**Isobutyrylglycine**

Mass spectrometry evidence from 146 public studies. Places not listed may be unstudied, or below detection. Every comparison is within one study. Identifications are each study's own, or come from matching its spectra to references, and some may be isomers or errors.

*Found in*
- blood serum (Mus musculus) [20 studies]
- feces (Homo sapiens) [17 studies]
- feces (Mus musculus) [14 studies]
- blood plasma (Homo sapiens) [13 studies]
- urine (Homo sapiens) [9 studies]
- blood serum (Homo sapiens) [9 studies]
- liver (Mus musculus) [5 studies]
- cecal contents (Gallus gallus) [4 studies]
- blood plasma (Mus musculus) [4 studies]
- cecal contents (Mus musculus) [4 studies]
- blood serum (Rattus norvegicus) [4 studies]
- blood serum (Bos taurus) [2 studies]
- blood plasma (Bos taurus) [2 studies]
- milk (Bos taurus) [2 studies]
- blood serum (Capra hircus) [2 studies]
- colon contents (Mus musculus) [2 studies]
- colon (Mus musculus) [2 studies]
- intestinal contents (Mus musculus) [2 studies]
- heart (Mus musculus) [2 studies]
- blood serum (Ovis aries) [2 studies]
- blood plasma (Rattus norvegicus) [2 studies]
- cecal content (Rattus norvegicus) [2 studies]
- blood serum (Sus scrofa) [2 studies]
- liver (Bos grunniens) [1 study]
- rumen fluid (Bos grunniens) [1 study]
- milk (Bos grunniens) [1 study]
- rumen fluid (Bos taurus) [1 study]
- jejunal contents (Bos taurus) [1 study]
- milk (Bubalus bubalis) [1 study]
- milk (Camelus bactrianus) [1 study]
- rumen fluid (Capra hircus) [1 study]
- milk (Capra hircus) [1 study]
- uterus (Capra hircus) [1 study]
- milk (Equus asinus) [1 study]
- milk (Equus caballus) [1 study]
- feces (Felis catus) [1 study]
- liver (Homo sapiens) [1 study]
- seminal plasma (Homo sapiens) [1 study]
- skin (Homo sapiens) [1 study]
- milk (Homo sapiens) [1 study]
- anterior insular cortex (Macaca fascicularis) [1 study]
- parietal cortex (Macaca fascicularis) [1 study]
- primary visual cortex (Macaca fascicularis) [1 study]
- feces (Manis javanica with Manis pentadactyla) [1 study]
- duodenal contents (Mus musculus) [1 study]
- jejunal contents (Mus musculus) [1 study]
- ileal contents (Mus musculus) [1 study]
- feces (Mus musculus with Limosilactobacillus fermentum) [1 study]
- 4T1 tumor (Mus musculus) [1 study]
- subcutaneous adipose tissue (Mus musculus) [1 study]
- intestinal contents (Mus musculus with Escherichia coli) [1 study]
- kidney (Mus musculus) [1 study]
- placenta (Mus musculus) [1 study]
- blood serum (Mus musculus with Babesia microti) [1 study]
- colonic contents (Ovis aries) [1 study]
- longissimus dorsi muscle (Ovis aries) [1 study]
- milk (Ovis aries) [1 study]
- feces (Panthera tigris altaica) [1 study]
- colon (Rattus norvegicus) [1 study]
- urine (Rattus norvegicus) [1 study]
- blood plasma (Sus scrofa) [1 study]
- cervix (Sus scrofa) [1 study]
- endometrium (Sus scrofa) [1 study]
- colon contents (Sus scrofa) [1 study]
- heart (Sus scrofa) [1 study]
- milk (Sus scrofa) [1 study]

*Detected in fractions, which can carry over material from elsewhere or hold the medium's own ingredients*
- cultured cells, culture medium (Enterococcus faecalis) [1 study]
- cultured cells, culture medium (Morganella morganii) [1 study]
- cultured cells, culture medium (Proteus mirabilis) [1 study]
- cultured cells, culture medium (Providencia stuartii) [1 study]

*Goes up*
- gefitinib plus LGG vs gefitinib alone, in NSCLC model [serum of mice]: 1.9-fold (n=8)
- intratracheal LPS (8 h) vs saline [serum of male C57BL/6 mice]: 2.9-fold (n=5)
- fatal vs asymptomatic COVID-19 [serum of adult COVID-19 patients without major comorbidities]: 1.8-fold (n=16)

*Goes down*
- acute GvHD onset vs no GvHD, both after allogeneic stem cell transplant [EDTA blood plasma of adults]: 1.9-fold (n=12)
- ApcMin/+ vs wild type, both on a high-fat diet [blood serum of male mice on a 60% high-fat diet]: 3.3-fold (n=6)
- gefitinib vs untreated, in NSCLC model [serum of mice]: 2.1-fold (n=8)
- high-fat diet vs normal chow diet [serum of Sprague-Dawley rats]: 1.6-fold (n=6)
- beinaglutide vs vehicle (7 weeks), both on a high-fat diet [abdominal subcutaneous adipose tissue of C57BL/6J mice]: 3.1-fold (n=6)

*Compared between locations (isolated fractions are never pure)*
- colonic vs duodenal contents, control mice [Mus musculus]: 1.9-fold higher (n=6)